# CAR 16:1;OH

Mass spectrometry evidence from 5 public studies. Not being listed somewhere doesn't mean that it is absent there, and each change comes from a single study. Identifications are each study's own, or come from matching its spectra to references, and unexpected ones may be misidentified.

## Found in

- colon (Homo sapiens): 1 study
- dried blood spot (Homo sapiens): 1 study
- blood plasma (Homo sapiens): 1 study
- brown adipose tissue (Mus musculus): 1 study
- blood plasma (Rattus norvegicus): 1 study

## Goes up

- dark-phase onset (ZT12) vs light-phase onset (ZT0) [interscapular brown adipose tissue of chow-fed male C57BL/6J mice]: 6.3-fold (n=4)